**Gln-His**

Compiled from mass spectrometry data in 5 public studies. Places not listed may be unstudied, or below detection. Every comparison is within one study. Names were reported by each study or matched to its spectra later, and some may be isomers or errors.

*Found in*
• whole body (Anopheles coluzzii with Plasmodium falciparum)  1 study
• liver (Eleutheronema tetradactylum)  1 study
• cecal contents (Gallus gallus)  1 study
• longissimus dorsi muscle (Ovis aries)  1 study

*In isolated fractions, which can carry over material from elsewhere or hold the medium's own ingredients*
• cultured cells, culture medium (Enterococcus faecium)  1 study